## Metabolites in rhizosphere soil of peanut (Arachis hypogaea) grown in long-term monoculture, positive-mode LC-MS

This field trial on acidic red clay soil in subtropical China had grown peanut as the only crop every year for eight years. At flowering, rhizosphere soil was brushed from the roots, freeze-dried, extracted with acetonitrile, isopropanol and water, and profiled by untargeted reverse-phase LC-MS in positive ion mode. Peanut is a legume whose roots release isoflavonoids and host nitrogen-fixing Bradyrhizobium in nodules.

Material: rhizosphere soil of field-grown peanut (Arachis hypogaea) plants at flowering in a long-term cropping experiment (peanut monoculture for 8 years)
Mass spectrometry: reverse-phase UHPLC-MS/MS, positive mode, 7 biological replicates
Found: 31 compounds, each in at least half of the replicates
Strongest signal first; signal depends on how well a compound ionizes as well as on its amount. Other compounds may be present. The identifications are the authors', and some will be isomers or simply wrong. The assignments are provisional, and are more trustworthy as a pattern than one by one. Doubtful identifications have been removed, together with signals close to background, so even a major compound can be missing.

Adenosine
Guanosine
Serine
N-Acetylglucosamine
Guanine
Hypoxanthine
Formononetin
Phenylalanine
Galactose
Medicarpin
Riboflavin
Deoxyadenosine
Adenine
Glutamine
Nicotinamide
Aspartic acid
Lumichrome
Pyroglutamic acid
Glutamic acid
5'-Methylthioadenosine
Soyasaponin I	seen in 5 of 7
Pheophorbide A
Shikimic acid
Muramic acid
Cinnamic acid
Daidzein
Cyclo(Leu-Pro)
Glycine
Epicatechin
Genistein	seen in 6 of 7
Pyropheophorbide a	seen in 6 of 7

The strongest signals are nucleosides and purine bases such as adenosine, guanosine, guanine and hypoxanthine, together with amino acids and amino sugars, consistent with turnover of microbial and root material. Legume isoflavonoids (formononetin, daidzein, genistein) and the pterocarpan medicarpin appear alongside chlorophyll breakdown products (pheophorbide a, pyropheophorbide a) and muramic acid, a component of bacterial cell walls. Riboflavin and its photodegradation product lumichrome are also detected. The replicates are subplot samples from three field plots, so they are not fully independent.